Serum metabolites in rats with experimental COPD treated with Xuanfei Heji versus untreated (positive-mode LC-MS)

Rats were given intratracheal lipopolysaccharide and exposed to cigarette smoke to model chronic obstructive pulmonary disease (COPD). One group of these rats received Xuanfei Heji, a multi-herb preparation formulated by a hospital for COPD, and their serum was compared with that of untreated model rats. The serum was profiled by untargeted reverse-phase LC-MS in positive ion mode.

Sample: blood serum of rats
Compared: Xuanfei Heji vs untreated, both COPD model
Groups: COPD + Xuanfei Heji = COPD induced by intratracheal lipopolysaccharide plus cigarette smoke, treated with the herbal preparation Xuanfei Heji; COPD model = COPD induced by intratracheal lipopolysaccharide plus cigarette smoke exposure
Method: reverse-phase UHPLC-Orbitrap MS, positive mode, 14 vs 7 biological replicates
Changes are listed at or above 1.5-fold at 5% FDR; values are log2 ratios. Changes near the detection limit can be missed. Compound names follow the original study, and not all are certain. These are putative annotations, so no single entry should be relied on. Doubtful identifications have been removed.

Of 87 compounds compared, 2 were higher and 1 lower in “COPD + Xuanfei Heji” than in “COPD model”.

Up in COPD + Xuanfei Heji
PC 18:0_18:2  +0.8, 13/14 agree, q=0.03
Hippuric acid  +0.8, 14/14 agree, q=0.02

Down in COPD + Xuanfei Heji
Sphinganine 1-phosphate  -0.7, 13/14 agree, q=0.02

Three serum metabolites passed the strict test for a change with treatment. Hippuric acid is the glycine conjugate of benzoic acid, and gut bacteria produce benzoic acid from dietary and plant polyphenols. Its rise may therefore reflect breakdown of constituents of the herbal preparation rather than a change in host metabolism.